# Metabolites in whole brain of wild-type C57BL/6J mice (negative-mode LC-MS)

Whole brains were dissected from 12-week-old wild-type C57BL/6J mice, which served as controls in a study of a TDP-43 model of amyotrophic lateral sclerosis. The brains were snap-frozen and extracted in cold methanol–water. The extracts were profiled by untargeted reversed-phase LC-MS in negative ion mode, which detects acidic metabolites and lipids well.

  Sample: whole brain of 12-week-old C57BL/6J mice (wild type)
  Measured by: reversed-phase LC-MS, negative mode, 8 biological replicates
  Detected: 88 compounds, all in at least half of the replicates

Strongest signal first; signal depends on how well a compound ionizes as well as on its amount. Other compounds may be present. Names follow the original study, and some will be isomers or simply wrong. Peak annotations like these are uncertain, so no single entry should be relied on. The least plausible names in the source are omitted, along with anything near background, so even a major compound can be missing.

  Docosahexaenoic acid
  LPE 22:6
  Lactic acid
  LPC 16:0
  Xanthine
  N-Acetylaspartylglutamic acid
  Malic acid
  Inosine
  Phosphate
  LPE 18:1
  LPC 18:0
  LPE 18:0
  Uridine
  N-Acetylneuraminic acid
  LPC 18:1
  LPE 20:4
  Aspartic acid
  LPI 20:4
  12-HETE
  LPC 22:6
  Citric acid
  PC 16:0_22:6
  Sedoheptulose 7-phosphate
  LPE 16:0
  FA 22:4
  PE 38:6
  FA 22:5
  LPC 20:4
  Pantothenic acid
  Phenylalanine
  LPE 22:4
  Tryptophan
  LPE O-18:1
  LPE O-16:1
  PE O-16:1/22:6
  Fructose 1,6-bisphosphate
  Ala-Gly
  Glutathione
  Dihomo-gamma-linolenic acid
  Isocitric acid
  Xanthosine
  PC 18:1_22:6
  FAD
  PE 18:0_22:6
  2-Hydroxystearic acid
  Gluconic acid
  2-Hydroxybutyric acid
  LPC 18:2
  Glutathione disulfide
  LPC 16:1
  N-Acetylaspartic acid
  PE 36:4
  N-Acetylglutamic acid
  2-Hydroxyglutaric acid
  LPE 18:2
  2-Hydroxypalmitic acid
  Glyceric acid
  Homocarnosine
  Argininosuccinic acid
  Glu-Ala
  3-Hydroxybutyric acid
  myo-Inositol
  Galactose
  UDP-N-acetylglucosamine
  LPE 16:1
  Ala-Glu
  Phosphoethanolamine
  Pyruvic acid
  2-Oxoglutaric acid
  Acetoacetic acid
  Deoxyuridine
  2-Aminoadipic acid
  Ascorbic acid
  Citrulline
  LPC P-16:0
  3-Hydroxy-3-methylglutaric acid
  4-Pyridoxic acid
  3-Methyl-2-oxovaleric acid
  Glutaric acid
  Indoxyl sulfate
  Hippuric acid
  p-Cresol sulfate
  2-Hydroxybehenic acid
  Indolelactic acid
  N-Acetylasparagine
  Acetylglycine
  Allantoin
  LPC O-16:0

Docosahexaenoic acid and docosahexaenoyl lysophospholipids rank near the top, consistent with the brain's high content of this fatty acid. N-acetylaspartylglutamate, a neuronal peptide, is prominent, alongside lactate and citric acid cycle intermediates such as malate and citrate. Xanthine and inosine are also high; purine breakdown products like these can build up quickly after death, before the tissue is frozen.